== Wheat spikelets 48 h after deoxynivalenol versus water treatment (near-isogenic line C2) ==

Deoxynivalenol (DON, vomitoxin) is a trichothecene mycotoxin made by Fusarium graminearum. It blocks protein synthesis at the eukaryotic ribosome and helps the fungus spread in wheat ears during Fusarium head blight. Flowering ears of line C2 received 1 mg of DON or plain water in ten central spikelets. The treated part of the ear, including chaff, florets and rachis, was harvested 48 h later for GC-MS of primary metabolites. C2 is one of four near-isogenic lines derived from two parent cultivars, carrying different combinations of the head blight resistance loci Fhb1 and Qfhs.ifa-5A.

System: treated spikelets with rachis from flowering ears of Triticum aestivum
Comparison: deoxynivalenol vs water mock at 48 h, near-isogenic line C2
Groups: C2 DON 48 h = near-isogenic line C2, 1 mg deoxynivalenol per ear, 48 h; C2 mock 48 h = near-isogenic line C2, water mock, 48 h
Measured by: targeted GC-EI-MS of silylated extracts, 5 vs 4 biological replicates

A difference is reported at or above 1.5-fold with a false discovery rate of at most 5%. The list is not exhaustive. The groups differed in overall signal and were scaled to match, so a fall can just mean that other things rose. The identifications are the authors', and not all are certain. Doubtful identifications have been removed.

Of 45 compounds tested, 10 were higher and none lower in “C2 DON 48 h” than in “C2 mock 48 h”.

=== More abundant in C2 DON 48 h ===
molecule	fold
Lysine	4.1-fold
Isoleucine	3.6-fold
Phenylalanine	3-fold
Shikimic acid	2.8-fold
Tyrosine	2.6-fold
Quinic acid	2.2-fold
Tryptophan	2.2-fold
Valine	1.8-fold
Proline	1.8-fold
Methionine	1.5-fold

The increases are led by free lysine, isoleucine and the three aromatic amino acids phenylalanine, tyrosine and tryptophan. Shikimic and quinic acids also rise, so the shikimate pathway that feeds aromatic amino acid synthesis is elevated alongside its products. The sample is a mix of floral organs, bracts and stem tissue.